Trp-Pro

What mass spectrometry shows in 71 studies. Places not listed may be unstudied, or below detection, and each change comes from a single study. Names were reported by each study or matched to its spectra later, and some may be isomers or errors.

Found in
feces (Mus musculus) — 14 studies
feces (Homo sapiens) — 9 studies
liver (Mus musculus) — 4 studies
cecal contents (Mus musculus) — 3 studies
cecal contents (Gallus gallus) — 2 studies
saliva (Homo sapiens) — 2 studies
intestinal contents (Mus musculus) — 2 studies
colon contents (Mus musculus) — 2 studies
intestinal contents (Acrossocheilus fasciatus) — 1 study
cultured cells (Alexandrium pacificum) — 1 study
hemolymph (Apis mellifera) — 1 study
fruiting body (Auricularia heimuer) — 1 study
leaf (Avena sativa) — 1 study
cultured cells (Bacillus siamensis) — 1 study
liver (Bos grunniens) — 1 study
jejunum (Bos grunniens) — 1 study
jejunum (Bos grunniens with Escherichia coli) — 1 study
jejunum (Bos grunniens with Escherichia coli with Pediococcus pentosaceus) — 1 study
hindgut (Cyprinus carpio) — 1 study
hindgut (Cyprinus carpio with Aeromonas hydrophila) — 1 study
intestine (Eleutheronema tetradactylum) — 1 study
jejunal contents (Gallus gallus) — 1 study
mycelium (Glomerella cingulata) — 1 study
vagina (Homo sapiens) — 1 study
diabetic foot ulcer (Homo sapiens with Staphylococcus aureus) — 1 study
intestinal contents (Micropterus salmoides) — 1 study
hepatocellular carcinoma (Mus musculus) — 1 study
colon (Mus musculus) — 1 study
intestine (Mus musculus) — 1 study
colonic contents (Mus musculus) — 1 study
gut contents (Mus musculus) — 1 study
colonic contents (Ovis aries) — 1 study
feces (Ovis aries) — 1 study
longissimus dorsi muscle (Ovis aries) — 1 study
gill (Penaeus vannamei) — 1 study
intestinal contents (Siniperca chuatsi) — 1 study
fermented vegetable (microbial community with Brassica napus with Allium chrysanthum) — 1 study

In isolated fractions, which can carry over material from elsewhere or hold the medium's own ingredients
cell suspension culture, soluble fraction (Arabidopsis thaliana) — 1 study
cultured cells, culture medium (Enterococcus faecium) — 1 study
cultured cells, culture medium (Lacticaseibacillus rhamnosus) — 1 study
leaf surface, surface exudates (Lactuca sativa with Escherichia coli) — 1 study
cultured cells, culture medium (Limosilactobacillus fermentum) — 1 study
cultured cells, culture medium (Myxococcus xanthus) — 1 study
cultured cells, culture medium (Saccharomyces cerevisiae) — 1 study
cultured cells, culture medium (Saccharomyces cerevisiae with Weissella confusa) — 1 study
cultured cells, culture medium (Weissella confusa) — 1 study

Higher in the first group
Sphingomonas paucimobilis-conditioned vs uninoculated LB medium [LB broth culture supernatant for Sphingomonas paucimobilis]: 1.7x (n=3)
gallstone disease before surgery vs healthy [human stool]: 2x (n=17)
fermentation day 5 vs day 0 [Huang Suan fermented vegetable made from young rapeseed pods and Allium chrysanthum]: 5.5x (n=3)
fermentation day 10 vs day 0 [Huang Suan fermented vegetable made from young rapeseed pods and Allium chrysanthum]: 4.3x (n=3)
fermentation day 15 vs day 0 [Huang Suan fermented vegetable made from young rapeseed pods and Allium chrysanthum]: 3.6x (n=3)
fermentation day 20 vs day 0 [Huang Suan fermented vegetable made from young rapeseed pods and Allium chrysanthum]: 3.4x (n=3)